# Metabolites in feces of healthy adult men, negative-mode LC-MS

Stool from healthy men was profiled by untargeted reverse-phase LC-MS in negative ion mode. These men were controls in a study of idiopathic hypogonadotropic hypogonadism. Feces hold undigested diet, host secretions such as bile acids, and products of the gut microbiota.

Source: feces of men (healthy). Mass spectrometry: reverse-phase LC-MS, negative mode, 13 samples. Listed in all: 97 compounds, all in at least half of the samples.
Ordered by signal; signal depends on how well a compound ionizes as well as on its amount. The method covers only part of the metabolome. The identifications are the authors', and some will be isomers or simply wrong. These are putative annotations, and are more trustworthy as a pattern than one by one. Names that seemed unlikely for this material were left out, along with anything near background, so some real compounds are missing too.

| rank | compound |
| --- | --- |
| 1 | Palmitic acid |
| 2 | Lithocholic acid |
| 3 | Linoleic acid |
| 4 | Pentadecanoic acid |
| 5 | LPE 16:0 |
| 6 | Cholic acid |
| 7 | FA 18:3 |
| 8 | Isovaleric acid |
| 9 | 7-Keto-3alpha,12alpha-dihydroxycholanic acid |
| 10 | 9,10-DiHOME |
| 11 | FA 20:1 |
| 12 | LPE 18:1 |
| 13 | Arachidic acid |
| 14 | PG 16:0_18:1 |
| 15 | FA 24:1 |
| 16 | PE 16:0_18:2 |
| 17 | Val-Ile |
| 18 | Glutamic acid |
| 19 | Uracil |
| 20 | Pantothenic acid |
| 21 | LPE 18:2 |
| 22 | Leu-Ile |
| 23 | Enterodiol |
| 24 | Pseudouridine |
| 25 | Inosine |
| 26 | Behenic acid |
| 27 | N-Acetylglutamic acid |
| 28 | Xanthine |
| 29 | Deoxyinosine |
| 30 | 1-Methylxanthine |
| 31 | Thymine |
| 32 | N-Acetylaspartic acid |
| 33 | 12,13-DiHOME |
| 34 | N-Acetylneuraminic acid |
| 35 | PE 18:0_18:2 |
| 36 | Glutaric acid |
| 37 | Val-Phe |
| 38 | Glycocholic acid |
| 39 | Phenylalanine |
| 40 | Indole-3-carboxaldehyde |
| 41 | Galacturonic acid |
| 42 | Quinic acid |
| 43 | N-Acetylmuramic acid |
| 44 | Thr-Leu |
| 45 | Citrulline |
| 46 | Phenyllactic acid |
| 47 | Glu-Val |
| 48 | Glu-Gln |
| 49 | 3-(3-Hydroxyphenyl)propanoic acid |
| 50 | Tyrosine |
| 51 | Glu-Leu |
| 52 | Indole-3-propionic acid |
| 53 | Hydroxyisocaproic acid |
| 54 | Ala-Val |
| 55 | Xanthosine |
| 56 | 3-Hydroxy-3-methylglutaric acid |
| 57 | Mannose |
| 58 | Trp-Leu |
| 59 | Gluconic acid |
| 60 | Met-Ala |
| 61 | Azelaic acid |
| 62 | Glutamine |
| 63 | Pyroglutamic acid |
| 64 | Guanosine |
| 65 | Deoxyguanosine |
| 66 | Arabinonic acid |
| 67 | Glu-Pro |
| 68 | Val-Asp |
| 69 | 1-Methylhistidine |
| 70 | Thr-Thr |
| 71 | LPC 16:0 |
| 72 | 1,7-Dimethyluric acid |
| 73 | Glycerophosphoethanolamine |
| 74 | Glu-Lys |
| 75 | Leu-Ala |
| 76 | Ser-Thr |
| 77 | 2-Oxoadipic acid |
| 78 | N-Acetylglutamine |
| 79 | Leu-His |
| 80 | Thr-Lys |
| 81 | Glu-Phe |
| 82 | Thr-Pro |
| 83 | Leu-Lys |
| 84 | AMP |
| 85 | gamma-Glu-Glu |
| 86 | Val-Trp |
| 87 | Phenylacetylglutamine |
| 88 | Threonic acid |
| 89 | Isovalerylglycine |
| 90 | Arabinose |
| 91 | Kynurenic acid |
| 92 | Indoxyl sulfate |
| 93 | Citric acid |
| 94 | Arg-Val |
| 95 | 3-Hydroxyisovaleric acid |
| 96 | 3-Hydroxybutyric acid |
| 97 | PC 16:0_20:4 |

Palmitic acid leads the list, followed by the secondary bile acid lithocholic acid and linoleic acid, with the primary bile acid cholic acid also high. Several compounds come from gut bacteria, including enterodiol (made from dietary lignans), indole-3-propionic acid and N-acetylmuramic acid, a component of bacterial cell walls. Many short peptides are also present, as expected from protein digestion.